**Quinine**

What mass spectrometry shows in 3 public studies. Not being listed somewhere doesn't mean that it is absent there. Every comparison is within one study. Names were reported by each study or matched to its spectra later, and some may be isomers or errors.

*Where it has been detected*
  blood plasma (Homo sapiens)  2 studies
  blood plasma (Homo sapiens with Plasmodium falciparum)  1 study

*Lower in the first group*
  EDTA blood plasma of adults | transplant recipients at acute GvHD onset vs healthy sibling donors | 6.5x (n=12)